Title: Tryptophan metabolites in feces of mice exposed to 4.9 GHz radiofrequency radiation versus sham exposure

Mice were exposed to 4.9 GHz radiofrequency radiation, a frequency used in 5G networks, at 50 W/m2 for one hour a day over 35 days. Sham mice went through the same handling and confinement with the device switched off. Feces were collected in the final week, and a targeted panel of tryptophan and its indole, kynurenine and serotonin-pathway metabolites was quantified against standard curves. Gut bacteria convert dietary tryptophan into indoles, so fecal levels partly reflect microbial metabolism.

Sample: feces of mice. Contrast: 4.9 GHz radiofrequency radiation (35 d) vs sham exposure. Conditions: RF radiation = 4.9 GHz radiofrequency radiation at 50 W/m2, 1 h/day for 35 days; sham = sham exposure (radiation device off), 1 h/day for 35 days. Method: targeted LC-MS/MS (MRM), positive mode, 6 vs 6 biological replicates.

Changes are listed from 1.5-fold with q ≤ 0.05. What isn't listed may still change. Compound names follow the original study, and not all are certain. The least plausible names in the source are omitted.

Of 20 compounds tested, 1 was higher and none lower in “RF radiation” than in “sham”.

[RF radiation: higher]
Indoxyl sulfate: 4.4×, 6/6 agree, q=0.006.

Indoxyl sulfate is made when gut bacteria break tryptophan down to indole and the host then hydroxylates and sulfates it, mainly in the liver. It was about 4.4-fold higher in the exposed group. The panel covers only tryptophan-pathway compounds, so the comparison says nothing about metabolites outside this pathway.